== TG 16:1_18:1_20:4 ==

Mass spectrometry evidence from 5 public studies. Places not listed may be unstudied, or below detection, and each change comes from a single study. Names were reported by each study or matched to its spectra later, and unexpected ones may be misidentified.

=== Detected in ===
- liver (Mus musculus): 2 studies
- HepG2 cells (Homo sapiens): 1 study
- milk (Mus musculus): 1 study
- retina (Mus musculus): 1 study